**TG 18:1_18:1_19:0**

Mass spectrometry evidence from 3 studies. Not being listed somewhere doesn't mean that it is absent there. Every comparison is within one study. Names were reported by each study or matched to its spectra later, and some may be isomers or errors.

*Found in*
- heart (Mus musculus) [1 study]
- liver (Mus musculus) [1 study]
- testis (Mus musculus) [1 study]
- cultured cells (Mycolicibacterium smegmatis) [1 study]